Intracellular central carbon metabolites in uninduced mouse mammary epithelial organoids

Primary mammary epithelial cells from TetO-cMYC/TetO-Neu/MMTV-rtTA mice were grown as 3D organoids in a Matrigel–collagen matrix in serum-free mammary epithelial medium. In these mice doxycycline switches on the MYC and Neu (HER2) oncogenes. The organoids sampled here were never given doxycycline, so they represent normal epithelium. They were freed from the matrix with collagenase and liberase, washed, and extracted in hot methanol for targeted GC-MS of central carbon metabolites.

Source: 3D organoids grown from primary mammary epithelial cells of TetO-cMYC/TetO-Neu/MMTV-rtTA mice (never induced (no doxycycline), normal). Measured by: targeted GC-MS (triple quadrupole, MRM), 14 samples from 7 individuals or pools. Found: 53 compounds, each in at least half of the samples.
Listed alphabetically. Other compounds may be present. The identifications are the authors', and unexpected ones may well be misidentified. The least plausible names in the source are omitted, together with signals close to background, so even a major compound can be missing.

2-Hydroxyglutaric acid
2-Oxoglutaric acid
3-Phosphoglyceric acid
Adenine
Alanine
AMP
Asparagine
Aspartic acid
beta-Alanine
Cadaverine
Cholesterol
Citric acid
Cysteine
Fumaric acid
Glucose
Glutamic acid
Glutamine
Glycerol
Glycerol 3-phosphate
Glycine
Histidine
Hydroxyproline
Hypotaurine
Inositol 1-phosphate
Isoleucine
Lactic acid
Leucine
Lysine
Malic acid
Methionine
myo-Inositol
Myristic acid
N-Acetylaspartic acid
Oleic acid
Ornithine
Palmitic acid
Pantothenic acid
Phenylalanine
Phosphoenolpyruvic acid
Proline
Putrescine
Pyruvic acid
Serine
Spermidine
Stearic acid
Succinic acid
Taurine
Threonine
Tryptophan
Tyrosine
Uracil
Urea
Valine

The panel covers glycolysis (glucose, 3-phosphoglyceric acid, phosphoenolpyruvic acid, pyruvic and lactic acid), the TCA cycle (citric, 2-oxoglutaric, succinic, fumaric and malic acid), most amino acids, and the urea cycle and polyamine metabolites ornithine, urea, putrescine and spermidine. The organoids were released by enzymatic digestion of a collagen-containing matrix, so some hydroxyproline may come from the matrix rather than the cells. The 14 replicates come from 7 mice, two technical replicates each, so they are not all independent.